Colonic fecal metabolites in Sprague-Dawley rats given podophyllotoxin versus untreated controls

Podophyllotoxin is a plant lignan that binds tubulin and blocks microtubule assembly. Its use is limited by toxicity, including kidney injury. Sprague-Dawley rats received podophyllotoxin at 20 mg per day, which the study reports causes weight loss, diarrhea and damage to the colon and kidney. Colonic feces from treated and untreated rats were compared with a widely targeted LC-MS/MS metabolite panel.

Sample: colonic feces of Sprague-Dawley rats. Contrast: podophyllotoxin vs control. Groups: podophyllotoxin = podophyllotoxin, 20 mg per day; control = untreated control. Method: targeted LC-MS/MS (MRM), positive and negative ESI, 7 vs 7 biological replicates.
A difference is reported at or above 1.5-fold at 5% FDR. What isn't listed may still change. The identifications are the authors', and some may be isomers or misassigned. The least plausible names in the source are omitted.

Of 196 compounds compared, 33 were higher and 33 lower in “podophyllotoxin” than in “control”.

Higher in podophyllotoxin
LPE 18:1: 3000x, 7/7 agree; Sphingosine: 110x, 7/7 agree; Sphinganine: 96x, 7/7 agree; Glycerol 3-phosphate: 58x, 7/7 agree; CAR 18:1: 57x, 7/7 agree; UMP: 55x, 7/7 agree; CAR 18:0: 54x, 7/7 agree; CAR 16:0: 39x, 7/7 agree; Heptadecanoic acid: 29x, 7/7 agree; Palmitic acid: 16x, 7/7 agree; FA 20:3: 11x, 7/7 agree; 1-Methylxanthine: 11x, 7/7 agree; FA 20:2: 10x, 7/7 agree; Agmatine: 8.6x, 7/7 agree; Inosine: 7.6x, 7/7 agree; FA 18:1: 7.1x, 7/7 agree.
LPE 18:2: 6.2x, 6/7 agree; LPE 22:6: 5.9x, 7/7 agree; FA 20:4: 5.6x, 7/7 agree; Xanthosine: 3.9x, 7/7 agree; LPE 20:4: 3.9x, 7/7 agree; 2-Hydroxy-3-methylbutyric acid: 3.2x, 7/7 agree; FA 22:6: 3.2x, 7/7 agree; Isovalerylglycine: 3.1x, 7/7 agree; Bilirubin: 3x, 7/7 agree; Guanosine: 3x, 7/7 agree; Citraconic acid: 2.8x, 4/5 agree; N-Acetylalanine: 2.8x, 7/7 agree; Hydroxyisocaproic acid: 2.7x, 7/7 agree; Glycolic acid: 2.6x, 7/7 agree; Malic acid: 2.2x, 7/7 agree; Myristic acid: 2.1x, 7/7 agree.
Creatine: 1.9x, 7/7 agree.

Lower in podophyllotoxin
Tyrosine: 350x, 6/7 agree; 5'-Methylthioadenosine: 26x, 7/7 agree; Histidine: 24x, 7/7 agree; Ribose: 13x, 7/7 agree; Anserine: 13x, 7/7 agree; Asparagine: 10x, 7/7 agree; Hypotaurine: 9.1x, 7/7 agree; Isocitric acid: 8x, 7/7 agree; myo-Inositol: 7.3x, 7/7 agree; Glucose: 7.2x, 7/7 agree; Glucuronic acid: 6.8x, 7/7 agree; Pyridoxal: 6.7x, 7/7 agree; Pyridoxamine: 5.2x, 7/7 agree; S-Adenosylhomocysteine: 5.1x, 7/7 agree; Carnosine: 4.9x, 6/7 agree; Hydroxyproline: 4.9x, 7/7 agree; DG 18:1_18:2: 4.7x, 7/7 agree; Enterolactone: 4x, 7/7 agree; Inositol: 4x, 7/7 agree; DG 18:0_18:2: 3.6x, 6/7 agree; DG 16:0_18:2: 3.3x, 7/7 agree; 13-HODE: 3.2x, 7/7 agree.
Leu-Leu: 3x, 7/7 agree; N-Acetylglutamic acid: 3x, 7/7 agree; Threonine: 3x, 7/7 agree; DG 16:0_18:1: 2.9x, 7/7 agree; Pyridoxine: 2.9x, 7/7 agree; 4-Pyridoxic acid: 2.8x, 7/7 agree; Kynurenic acid: 2.6x, 7/7 agree; DG 18:1_18:1: 2.6x, 6/7 agree; SM 32:1;O2: 2.2x, 6/7 agree; Serine: 2.1x, 7/7 agree; Deoxyguanosine: 1.9x, 7/7 agree.

Many of the rises are lipids typical of host cell membranes and mitochondria: long-chain acylcarnitines (CAR 16:0, 18:0, 18:1), the sphingoid bases sphingosine and sphinganine, free long-chain fatty acids and lysophosphatidylethanolamines. The B6 vitamers pyridoxal, pyridoxamine and pyridoxine, the B6 catabolite 4-pyridoxic acid, glucose, histidine, tyrosine and diacylglycerols fall. Because the treated rats had diarrhea and colonic injury, altered transit, water content and shed epithelial cells may account for much of the shift, as well as changes in the microbiota.